Metabolites in the gut-free body of adult Drosophila melanogaster fed the BY4743 yeast strain

Adult fruit flies were raised on the diploid laboratory yeast strain BY4743, the reference background for the yeast deletion collection. At 15 days of age the gut was dissected away and the rest of the body was extracted with organic solvent. Small molecules were profiled by untargeted reversed-phase LC-MS in positive ion mode. Because the carcass includes the head, eye and cuticle tissues are part of the material.

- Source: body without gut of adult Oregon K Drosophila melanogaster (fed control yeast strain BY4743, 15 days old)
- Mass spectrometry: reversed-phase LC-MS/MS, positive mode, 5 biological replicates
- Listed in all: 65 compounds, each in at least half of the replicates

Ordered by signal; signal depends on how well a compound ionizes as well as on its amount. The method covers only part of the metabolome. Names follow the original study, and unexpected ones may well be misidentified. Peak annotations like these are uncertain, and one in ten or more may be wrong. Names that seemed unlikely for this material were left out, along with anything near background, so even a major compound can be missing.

Rank	Metabolite	Detected in
1	LPC 18:2	5/5
2	LPC 18:1	5/5
3	Phytosphingosine	5/5
4	LPE 18:1	5/5
5	LPC 16:0	5/5
6	CAR 2:0	5/5
7	Xanthurenic acid	5/5
8	LPE 16:0	5/5
9	Trehalose	5/5
10	CAR 14:0	5/5
11	Uric acid	5/5
12	CAR 16:0	5/5
13	Isoxanthopterin	5/5
14	Hypoxanthine	5/5
15	CAR 18:1	5/5
16	AMP	5/5
17	Xanthommatin	5/5
18	Carnitine	5/5
19	Tryptophan	5/5
20	5'-Methylthioadenosine	5/5
21	Choline	3/5
22	NAD+	5/5
23	N-Acetylhistamine	5/5
24	Inosine	5/5
25	Riboflavin	5/5
26	Nicotinic acid	5/5
27	Adenosine	5/5
28	LPC 18:0	5/5
29	3-Hydroxykynurenine	5/5
30	Proline	5/5
31	Glucosamine	5/5
32	Nicotinamide	5/5
33	Isoleucine	5/5
34	Phenylalanine	5/5
35	Adenine	5/5
36	1-Methyladenosine	5/5
37	Pterin	5/5
38	CAR 18:0	5/5
39	Pantothenic acid	5/5
40	Guanine	5/5
41	FAD	5/5
42	Histamine	5/5
43	CAR 12:0	5/5
44	IMP	5/5
45	MG 14:0	5/5
46	Methionine sulfoxide	5/5
47	Pyroglutamic acid	5/5
48	MG 16:0	5/5
49	Uridine	5/5
50	CAR 4:0	5/5
51	Dopamine	5/5
52	GMP	5/5
53	N-Acetyltyramine	5/5
54	Uracil	5/5
55	Spermidine	5/5
56	Glucosamine 6-phosphate	5/5
57	N-Acetylserotonin	5/5
58	Kynurenine	5/5
59	MG 18:0	5/5
60	Biotin	5/5
61	Methionine	5/5
62	Aspartic acid	5/5
63	Sphingosine	5/5
64	Citric acid	5/5
65	Tyramine	5/5

Lysophosphatidylcholines and lysophosphatidylethanolamines lead the list, followed by acylcarnitines from acetylcarnitine to long-chain species, and trehalose, the main insect blood sugar. Tryptophan–kynurenine pathway products linked to ommochrome eye pigments are detected: the precursor 3-hydroxykynurenine, the pigment xanthommatin and the side product xanthurenic acid. Pteridines such as isoxanthopterin are also present, consistent with the head being included. Phytosphingosine, the typical sphingoid base of yeast, ranks high and may partly derive from the yeast diet.